# Hydroxypyruvic acid

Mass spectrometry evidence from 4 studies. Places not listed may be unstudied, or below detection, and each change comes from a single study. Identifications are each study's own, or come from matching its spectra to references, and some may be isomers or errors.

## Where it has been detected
• liver (Mus musculus): 2 studies
• leaf (Amaranthus caudatus): 1 study
• leaf (Amaranthus cruentus): 1 study
• leaf (Amaranthus hypochondriacus): 1 study
• cultured cells (Escherichia coli): 1 study